== Guanxinning tablet and cecal bile acids in high-fat-diet-fed mice ==

Male ICR mice were fed a high-fat diet containing lard, sucrose, cholesterol and sodium cholate. For six weeks they were gavaged with either water or Guanxinning tablet at 600 mg/kg/d. Guanxinning tablet is a Chinese herbal preparation of Salvia miltiorrhiza (Danshen) and Ligusticum chuanxiong, reported to improve blood lipids. Bile acids in cecal contents were measured by targeted LC-MS/MS to see whether the treatment alters bile acid metabolism by the gut microbiota.

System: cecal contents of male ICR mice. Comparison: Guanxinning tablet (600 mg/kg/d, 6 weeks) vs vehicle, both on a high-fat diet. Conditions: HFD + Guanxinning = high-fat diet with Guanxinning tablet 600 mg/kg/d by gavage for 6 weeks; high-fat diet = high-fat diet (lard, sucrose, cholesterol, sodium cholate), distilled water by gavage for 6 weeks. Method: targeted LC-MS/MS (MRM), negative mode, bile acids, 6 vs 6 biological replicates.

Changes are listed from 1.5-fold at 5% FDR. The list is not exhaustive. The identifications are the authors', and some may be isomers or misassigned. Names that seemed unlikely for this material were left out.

Of 25 compounds compared, 9 were higher and none lower in “HFD + Guanxinning” than in “high-fat diet”.

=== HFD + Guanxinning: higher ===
metabolite	fold	consistent_replicates
7-Ketolithocholic acid	6.5×	6/6
Isolithocholic acid	5.3×	6/6
alpha-Muricholic acid	4×	6/6
Ursodeoxycholic acid	3.5×	6/6
Lithocholic acid	3.1×	6/6
Allolithocholic acid	3.1×	6/6
6,7-Diketolithocholic acid	2.8×	6/6
12-Ketolithocholic acid	2.7×	6/6
Glycodeoxycholic acid	2.2×	6/6

The increases centre on lithocholic acid, its iso and allo epimers, and keto bile acids formed by bacterial oxidation of dihydroxy bile acids (7-keto-, 12-keto- and 6,7-diketolithocholic acids). Ursodeoxycholic and alpha-muricholic acids also rise. Cecal levels reflect both hepatic bile acid output and microbial transformation, so the shift cannot be assigned to either one from these data alone.